## Terpinen-4-ol

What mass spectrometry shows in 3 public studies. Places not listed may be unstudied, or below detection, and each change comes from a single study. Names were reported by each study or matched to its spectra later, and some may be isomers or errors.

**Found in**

  needle (Pinus nigra)  1 study
  berry (Vitis vinifera)  1 study

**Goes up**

  berry juice of Vitis vinifera table grapes (free and glycoside-bound terpenes combined); EL36 vs EL35 berries, cultivar Italia: 5.8-fold (n=3)
  berry juice of Vitis vinifera table grapes (free and glycoside-bound terpenes combined); EL38 (ripe) vs EL35 berries, cultivar Italia: 12-fold (n=3)
  berry juice of Vitis vinifera table grapes (free and glycoside-bound terpenes combined); EL36 vs EL35 berries, cultivar Xiangfei: 18-fold (n=3)
  berry juice of Vitis vinifera table grapes (free and glycoside-bound terpenes combined); EL38 (ripe) vs EL35 berries, cultivar Xiangfei: 18-fold (n=3); this study has 4 more such comparisons

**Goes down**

  leaf essential oil of Piper betle; P. betle 'melayu' vs 'india' variant: 6.1-fold (n=6)